# Bile acids in blood plasma of people with advanced melanoma receiving fecal microbiota transplant and anti-PD-1 therapy

Plasma was collected from adults with untreated advanced melanoma in a single-arm trial. Samples were taken before and one week after a capsule-based fecal microbiota transplant from healthy donors, and later during treatment with the PD-1 blocking antibodies nivolumab or pembrolizumab. Bile acids were profiled by reversed-phase liquid chromatography-mass spectrometry in negative ion mode. The liver makes primary bile acids such as cholic and chenodeoxycholic acid and conjugates them to glycine or taurine, while gut bacteria deconjugate them and convert them into secondary bile acids such as deoxycholic and lithocholic acid.

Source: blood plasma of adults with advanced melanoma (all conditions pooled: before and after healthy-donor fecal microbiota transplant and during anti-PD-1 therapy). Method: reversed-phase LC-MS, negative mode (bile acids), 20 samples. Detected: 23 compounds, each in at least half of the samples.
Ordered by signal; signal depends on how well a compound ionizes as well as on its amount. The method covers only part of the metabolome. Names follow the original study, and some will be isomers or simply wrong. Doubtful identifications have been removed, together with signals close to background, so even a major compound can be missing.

rank	compound	detected in
1	Glycochenodeoxycholic acid	20/20
2	Glycodeoxycholic acid	20/20
3	Deoxycholic acid	20/20
4	Glycocholic acid	20/20
5	Chenodeoxycholic acid	20/20
6	Taurochenodeoxycholic acid	20/20
7	Taurodeoxycholic acid	20/20
8	Cholic acid or Ursocholic acid	20/20
9	Ursodeoxycholic acid	20/20
10	Glycoursodeoxycholic acid	20/20
11	Taurocholic acid	20/20
12	Lithocholic acid	20/20
13	12alpha-Hydroxy-3-oxo-5beta-cholanoic acid	20/20
14	Taurolithocholic acid	20/20
15	Isolithocholic acid	20/20
16	12-Ketolithocholic acid	20/20
17	Lithocholic acid 3-sulfate	20/20
18	Deoxycholic acid 3-sulfate	20/20
19	Chenodeoxycholic acid 3-sulfate	20/20
20	Norcholic acid	20/20
21	12-Dehydrocholic acid or 7-Dehydrocholic acid	19/20
22	Glycohyocholic acid	20/20
23	Tauroursodeoxycholic acid	20/20

Glycine conjugates, led by glycochenodeoxycholic and glycodeoxycholic acid, rank well above their taurine counterparts, which matches the usual pattern in human bile acids. The bacterially derived secondary bile acid deoxycholic acid and its conjugates are prominent. Sulfated forms of lithocholic, deoxycholic and chenodeoxycholic acid are also detected at low intensity.